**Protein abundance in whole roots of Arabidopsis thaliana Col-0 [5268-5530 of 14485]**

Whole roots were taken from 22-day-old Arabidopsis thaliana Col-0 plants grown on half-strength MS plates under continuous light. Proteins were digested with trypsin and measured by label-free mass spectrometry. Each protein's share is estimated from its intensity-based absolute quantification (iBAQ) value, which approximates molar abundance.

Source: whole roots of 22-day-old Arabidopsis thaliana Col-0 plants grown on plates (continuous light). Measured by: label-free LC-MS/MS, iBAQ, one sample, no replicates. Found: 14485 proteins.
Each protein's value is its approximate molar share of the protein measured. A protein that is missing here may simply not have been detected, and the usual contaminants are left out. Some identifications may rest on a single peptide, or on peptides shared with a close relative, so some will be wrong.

| symbol | protein | amount (ppm) |
| --- | --- | --- |
| AT4G17420 |  | 13 |
| QUA2 | Probable pectin methyltransferase QUA2 | 13 |
| FMOGS-OX3 | Flavin-containing monooxygenase FMO GS-OX3 | 13 |
| NFD2 | Protein NUCLEAR FUSION DEFECTIVE 2 | 13 |
| At5g19590 | (thale cress) hypothetical protein | 13 |
| CJD1 | Protein CHLOROPLAST J-LIKE DOMAIN 1, chloroplastic | 13 |
| RRC1 | Protein RRC1 | 13 |
| ACD11 | Accelerated cell death 11 | 13 |
| At2g36360 | AT2G36360 protein | 13 |
| RER1A | Protein RER1A | 13 |
| RS2Z32 | Serine/arginine-rich splicing factor RS2Z32 | 13 |
| SWO1 | Protein SWOLLEN 1 | 13 |
| UGT71B1 | UDP-glycosyltransferase 71B1 | 13 |
| At4g35560 | Uncharacterized protein At4g35560 | 13 |
| At4g31360 | Uncharacterized protein AT4g31360 | 13 |
| RH27 | DEAD-box ATP-dependent RNA helicase 27 | 13 |
| ISA3 | Isoamylase 3, chloroplastic | 13 |
| GONST3 | GDP-mannose transporter GONST3 | 13 |
| At1g05320 | Uncharacterized protein At1g05320 | 13 |
| AMP1 | Probable glutamate carboxypeptidase AMP1 | 13 |
| PUX13 | Plant UBX domain-containing protein 13 | 13 |
| HPTG1 | Hydroxyproline O-galactosyltransferase HPGT1 | 13 |
| NTL9 | Protein NTM1-like 9 | 13 |
| At2g37680 | Glucose-induced degradation-like protein | 13 |
| WRKY1 | WRKY transcription factor 1 | 13 |
| At2g26110 | Uncharacterized protein At2g26110 | 13 |
| ELF9 |  | 13 |
| At2g27680 | At2g27680/F15K20.22 | 13 |
| PCN | WD repeat-containing protein PCN | 13 |
| At4g35150 | O-methyltransferase family protein | 13 |
| SRF8 | Protein STRUBBELIG-RECEPTOR FAMILY 8 | 13 |
| AT4G16330 |  | 13 |
| CHR12 | Probable ATP-dependent DNA helicase CHR12 | 13 |
| CDKB1-1 | Cyclin-dependent kinase B1-1 | 13 |
| IBR5 | Protein-tyrosine-phosphatase IBR5 | 13 |
| POT7 | Potassium transporter 7 | 13 |
| HPAT3 | Hydroxyproline O-arabinosyltransferase 3 | 13 |
| PYL2 | Abscisic acid receptor PYL2 | 13 |
| MPK16 | Mitogen-activated protein kinase 16 | 13 |
| At1g33610 | Uncharacterized protein | 13 |
| CLPR1 | ATP-dependent Clp protease proteolytic subunit-related protein 1, chloroplastic | 13 |
| UPF3 | Regulator of nonsense transcripts UPF3 | 13 |
| At5g35200 | Putative clathrin assembly protein At5g35200 | 13 |
| CML49 | Probable calcium-binding protein CML49 | 12 |
| AHL15 | AT-hook motif nuclear-localized protein 15 | 12 |
| RH42 | DEAD-box ATP-dependent RNA helicase 42 | 12 |
| At3g53490 | Uncharacterized protein At3g53490 | 12 |
| RRF | Ribosome-recycling factor, chloroplastic | 12 |
| LUG | Transcriptional corepressor LEUNIG | 12 |
| CPK10 | Calcium-dependent protein kinase 10 | 12 |
| KEG | E3 ubiquitin-protein ligase KEG | 12 |
| UGT76E4 | UDP-glycosyltransferase 76E4 | 12 |
| XTH32 | Probable xyloglucan endotransglucosylase/hydrolase protein 32 | 12 |
| PER61 | Probable peroxidase 61 | 12 |
| At4g16510 | YbaK/aminoacyl-tRNA synthetase-associated domain-containing protein | 12 |
| At2g31350 | Hydroxyacylglutathione hydrolase 2, mitochondrial | 12 |
| WDL4 | Protein WVD2-like 4 | 12 |
| At5g47190 | Large ribosomal subunit protein bL19cy | 12 |
| CKL3 | Casein kinase 1-like protein 3 | 12 |
| At1g61900 | Uncharacterized GPI-anchored protein At1g61900 | 12 |
| GFAT1 | Glutamine--fructose-6-phosphate aminotransferase [isomerizing] 1 | 12 |
| DSPTP1B | Dual specificity protein phosphatase 1B | 12 |
| RH46 | DEAD-box ATP-dependent RNA helicase 46 | 12 |
| AT5G45470 |  | 12 |
| RPL10 | Large ribosomal subunit protein uL10c | 12 |
| FLA12 | Fasciclin-like arabinogalactan protein 12 | 12 |
| VPS45 | Vacuolar protein sorting-associated protein 45 homolog | 12 |
| At3g03570 | (thale cress) hypothetical protein | 12 |
| At1g03030 | (thale cress) hypothetical protein | 12 |
| At4g10300 | (S)-ureidoglycine aminohydrolase cupin domain-containing protein | 12 |
| MAA3 | Probable helicase MAGATAMA 3 | 12 |
| ADF4 | Actin-depolymerizing factor 4 | 12 |
| ATHX | Thioredoxin X, chloroplastic | 12 |
| At4g36610 | (thale cress) hypothetical protein | 12 |
| KIN14A | Kinesin-like protein KIN-14A | 12 |
| RRP44A | Exosome complex exonuclease RRP44 homolog A | 12 |
| AHL27 | AT-hook motif nuclear-localized protein 27 | 12 |
| At2g37400 | Uncharacterized protein | 12 |
| PURU1 | Formyltetrahydrofolate deformylase 1, mitochondrial | 12 |
| PPX1 | Serine/threonine-protein phosphatase PP-X isozyme 1 | 12 |
| At5g26110 | non-specific serine/threonine protein kinase | 12 |
| At3g44150 | Expp1 protein | 12 |
| AERO2 | Endoplasmic reticulum oxidoreductin-2 | 12 |
| At3g08680 | Probable inactive receptor kinase At3g08680 | 12 |
| ATG7 | Ubiquitin-like modifier-activating enzyme atg7 | 12 |
| AT3G59820 |  | 12 |
| At2g02160 | Zinc finger CCCH domain-containing protein 17 | 12 |
| At2g31725 | (thale cress) hypothetical protein | 12 |
| AP3M | AP-3 complex subunit mu | 12 |
| At4g37330 | Cytochrome P450 like protein | 12 |
| At3g02710 | ARM repeat superfamily protein | 12 |
| AT2G17930 |  | 12 |
| DIR5 | Dirigent protein 5 | 12 |
| At3g22220 | HAT transposon superfamily | 12 |
| SBT2.2 | Subtilisin-like protease SBT2.2 | 12 |
| RGLG5 | E3 ubiquitin-protein ligase RGLG5 | 12 |
| At1g26520 | CobW C-terminal domain-containing protein | 12 |
| FKBP20-1 | Peptidyl-prolyl cis-trans isomerase FKBP20-1 | 12 |
| At2g24440 | (thale cress) hypothetical protein | 12 |
| AAA1 | Katanin p60 ATPase-containing subunit A1 | 12 |
| MSL10 | Mechanosensitive ion channel protein 10 | 12 |
| ACLA-2 | ATP-citrate synthase alpha chain protein 2 | 12 |
| KOC1 | Protein KINASE OF THE OUTER CHLOROPLAST MEMBRANE 1 | 12 |
| atpI | ATP synthase subunit a, chloroplastic | 12 |
| At1g64850 | At1g64850/F13O11_15 | 12 |
| PIR | Protein PIR | 12 |
| NPF2.11 | Protein NRT1/ PTR FAMILY 2.11 | 12 |
| GLO3 | Peroxisomal (S)-2-hydroxyacid oxidase GLO3 | 12 |
| PEX11A | Peroxisomal membrane protein 11A | 12 |
| PWP2 | Periodic tryptophan protein 2 | 12 |
| AT5G38720 |  | 12 |
| RFS1 | Probable galactinol--sucrose galactosyltransferase 1 | 12 |
| CSU1 | E3 ubiquitin-protein ligase CSU1 | 12 |
| At3g12640 | RNA binding (RRM/RBD/RNP motifs) family protein | 12 |
| At3g05100 | Methyltransferase type 12 domain-containing protein | 12 |
| MTR4 | DExH-box ATP-dependent RNA helicase DExH9 | 12 |
| AIG2LC | AIG2-like protein C | 12 |
| MOS4 | Pre-mRNA-splicing factor SPF27 homolog | 12 |
| CDC73 | Protein CDC73 homolog | 12 |
| LON2 | Lon protease homolog 2, peroxisomal | 12 |
| SMO2-1 | Methylsterol monooxygenase 2-1 | 12 |
| RALFL34 | Protein RALF-like 34 | 12 |
| At4g28706 | PfkB-like carbohydrate kinase family protein | 12 |
| At3g17380 | TRAF-like family protein | 12 |
| At4g31570 | Nucleoporin | 12 |
| At3g25680 | SLH domain protein | 12 |
| LSH10 | Protein LIGHT-DEPENDENT SHORT HYPOCOTYLS 10 | 12 |
| SUVR2 | Probable inactive histone-lysine N-methyltransferase SUVR2 | 12 |
| RAF20 | RAF-like serine/threonine-protein kinase 20 | 12 |
| AL6 | PHD finger protein ALFIN-LIKE 6 | 12 |
| At1g06720 | P-loop containing nucleoside triphosphate hydrolases superfamily protein | 12 |
| NUP214 | Nuclear pore complex protein NUP214 | 12 |
| HSFA1B | Heat stress transcription factor A-1b | 12 |
| HMA1 | Probable cadmium/zinc-transporting ATPase HMA1, chloroplastic | 12 |
| At1g72500 | Inter alpha-trypsin inhibitor, heavy chain-like protein | 12 |
| At4g26310 | Elongation factor P (EF-P) family protein | 12 |
| VCR | Varicose-related protein | 12 |
| At1g21370 | (thale cress) hypothetical protein | 12 |
| DEGP1 | Protease Do-like 1, chloroplastic | 12 |
| IMPL1 | Phosphatase IMPL1, chloroplastic | 12 |
| KIN13A | Kinesin-like protein KIN-13A | 12 |
| At3g23450 | Uncharacterized protein At3g23450 | 12 |
| HDA5 | Histone deacetylase 5 | 12 |
| SKIP1 | F-box protein SKIP1 | 12 |
| emb1303 |  | 12 |
| AT5G38600 |  | 12 |
| PEL1 | Protein PELOTA 1 | 12 |
| rsgA | Small ribosomal subunit biogenesis GTPase RsgA 1, mitochondrial | 12 |
| JAL4 | Jacalin-related lectin 4 | 12 |
| At3g62240 | Putative zinc-finger protein | 12 |
| SAT32 |  | 12 |
| RNR1 | Ribonucleoside-diphosphate reductase large subunit | 12 |
| ARP3 | Actin-related protein 3 | 12 |
| At5g19150 | ATP-dependent (S)-NAD(P)H-hydrate dehydratase | 12 |
| TIM22-4 | Mitochondrial import inner membrane translocase subunit TIM22-4 | 12 |
| DPMS1 | Dolichol-phosphate mannosyltransferase subunit 1 | 12 |
| ERDJ3A | DnaJ protein ERDJ3A | 12 |
| SRFR1 | Suppressor of RPS4-RLD 1 | 12 |
| At5g46230 | Uncharacterized protein At5g46230 | 12 |
| At1g03760 | Prefoldin chaperone subunit family protein | 12 |
| NF-YC11 |  | 12 |
| PNC1 | Peroxisomal adenine nucleotide carrier 1 | 12 |
| PTI13 | PTI1-like tyrosine-protein kinase 3 | 12 |
| At1g30300 | (thale cress) hypothetical protein | 12 |
| PIRL4 | Plant intracellular Ras-group-related LRR protein 4 | 12 |
| KINUA | Kinesin-like protein KIN-UA | 12 |
| At4g10330 | (thale cress) hypothetical protein | 12 |
| CKL12 | Casein kinase 1-like protein 12 | 12 |
| At2g04570 | GDSL esterase/lipase At2g04570 | 12 |
| At5g59680 | Probable LRR receptor-like serine/threonine-protein kinase At5g59680 | 12 |
| NLE1 | Notchless protein homolog | 12 |
| At1g68680 | At1g68680 | 12 |
| NOI4 | Protein NOI4 | 12 |
| OFUT1 | O-fucosyltransferase 1 | 12 |
| CML43 | Probable calcium-binding protein CML43 | 12 |
| TAF15 | Transcription initiation factor TFIID subunit 15 | 12 |
| At5g38200 | Uncharacterized protein | 12 |
| IPS2 | Inositol-3-phosphate synthase isozyme 2 | 12 |
| At3g60910 | S-adenosyl-L-methionine-dependent methyltransferases superfamily protein | 12 |
| At2g25620 | Probable protein phosphatase 2C 22 | 12 |
| At2g04690 | Pyridoxamine 5'-phosphate oxidase family protein | 12 |
| APL3 | Glucose-1-phosphate adenylyltransferase large subunit 3, chloroplastic | 12 |
| At5g27390 | PsbP C-terminal domain-containing protein | 12 |
| At5g60030 | Uncharacterized protein | 12 |
| CYP79F1 | Dihomomethionine N-hydroxylase | 12 |
| At3g07195 | RPM1-interacting protein 4 (RIN4) family protein | 12 |
| At4g15420 | Ubiquitin fusion degradation UFD1 family protein | 12 |
| At2g21530 | At2g21530 | 12 |
| BZIP18 | bZIP transcription factor 18 | 12 |
| MLO2 | MLO-like protein 2 | 12 |
| PUB13 | U-box domain-containing protein 13 | 12 |
| PDLP7 | Plasmodesmata-located protein 7 | 12 |
| GWD3 | Phosphoglucan, water dikinase, chloroplastic | 12 |
| At3g01380 | GPI ethanolamine phosphate transferase 1 | 12 |
| PAP8 | Probable plastid-lipid-associated protein 8, chloroplastic | 12 |
| NIH | DExH-box ATP-dependent RNA helicase DExH2 | 12 |
| At1g79270 | YTH domain-containing family protein | 12 |
| At2g40110 | Protein yippee-like | 12 |
| CALS12 | Callose synthase 12 | 12 |
| SKIP16 | F-box protein SKIP16 | 12 |
| rpoA | DNA-directed RNA polymerase subunit alpha | 12 |
| TON1A | Protein TONNEAU 1a | 12 |
| At1g01630 | Putative polyphosphoinositide binding protein | 12 |
| PP7 | Serine/threonine-protein phosphatase 7 | 12 |
| TAR2 | Tryptophan aminotransferase-related protein 2 | 12 |
| At5g48800 | BTB/POZ domain-containing protein At5g48800 | 12 |
| At5g58300 | Probable inactive receptor kinase At5g58300 | 12 |
| PMAT1 | Phenolic glucoside malonyltransferase 1 | 12 |
| HINT4 | Bifunctional adenosine 5'-phosphosulfate phosphorylase/adenylylsulfatase HINT4 | 12 |
| FLOT1 | Flotillin-like protein 1 | 12 |
| FPS2 | Farnesyl pyrophosphate synthase 2 | 12 |
| At1g02370 | Pentatricopeptide repeat-containing protein At1g02370, mitochondrial | 12 |
| At1g73940 | (thale cress) hypothetical protein | 12 |
| EMB260 |  | 12 |
| GAUT13 | Probable galacturonosyltransferase 13 | 12 |
| PYM | Partner of Y14 and mago | 12 |
| QCT | Glutaminyl-peptide cyclotransferase | 12 |
| PRP38 | Pre-mRNA-splicing factor 38 | 12 |
| URT1 | UTP:RNA uridylyltransferase 1 | 12 |
| AGO2 | Protein argonaute 2 | 12 |
| At3g06410 | Zinc finger CCCH domain-containing protein 34 | 12 |
| At5g27330 | (thale cress) hypothetical protein | 12 |
| RNS3 | Ribonuclease 3 | 12 |
| RER1 | Protein RETICULATA-RELATED 1, chloroplastic | 12 |
| NIP1-1 | Aquaporin NIP1-1 | 12 |
| At2g23120 | Expressed protein | 12 |
| MBF1A | Multiprotein-bridging factor 1a | 12 |
| At2g03200 | Putative chloroplast nucleoid DNA binding protein | 12 |
| KO | Ent-kaurene oxidase, chloroplastic | 12 |
| At4g04320 | Malonyl-CoA decarboxylase family protein | 12 |
| RFC3 | Replication factor C subunit 3 | 12 |
| At3g18640 | Zinc finger CCCH domain-containing protein 38 | 12 |
| At5g18550 | Zinc finger CCCH domain-containing protein 58 | 12 |
| AT1G29820 |  | 12 |
| At2g44710 | RNA-binding (RRM/RBD/RNP motifs) family protein | 12 |
| AT4G15020 |  | 12 |
| AT5G42830 |  | 12 |
| At3g03500 | (thale cress) hypothetical protein | 12 |
| At3g43540 | Initiation factor 4F subunit (DUF1350) | 12 |
| AT1G07135 |  | 12 |
| CB5LP | Cytochrome B5-like protein | 12 |
| At1g14340 | (thale cress) hypothetical protein | 12 |
| At1g52320 | Kinesin-like protein | 12 |
| At4g28100 | Uncharacterized GPI-anchored protein At4g28100 | 12 |
| At3g13230 | At3g13230 | 12 |
| At1g35220 | FAM91 carboxy-terminus protein | 12 |
| DTX31 | Protein DETOXIFICATION 31 | 12 |
| 3AT1 | Coumaroyl-CoA:anthocyanidin 3-O-glucoside-6''-O-coumaroyltransferase 1 | 12 |
| B''DELTA | Probable serine/threonine protein phosphatase 2A regulatory subunit B''delta | 12 |
| NERD | Zinc finger CCCH domain-containing protein 19 | 11 |
| At1g05720 | Selenoprotein F | 11 |
| SEU | Transcriptional corepressor SEUSS | 11 |
| At1g55840 | At1g55840/F14J16_2 | 11 |
| B'DELTA | Serine/threonine protein phosphatase 2A 55 kDa regulatory subunit B' delta isoform | 11 |
| PAD2 | Proteasome subunit alpha type-7-B | 11 |
| ACP4 | Acyl carrier protein 4, chloroplastic | 11 |
| At3g02220 | Small acidic-like protein | 11 |
| MBS1 | Protein METHYLENE BLUE SENSITIVITY 1 | 11 |
| HVA22I | HVA22-like protein i | 11 |
| ALAAT2 | Alanine aminotransferase 2, mitochondrial | 11 |
| At1g19960 | T20H2.25 protein | 11 |
| ALG9 | Alpha-1,2-mannosyltransferase ALG9 | 11 |
| At1g15370 | Coatomer subunit zeta | 11 |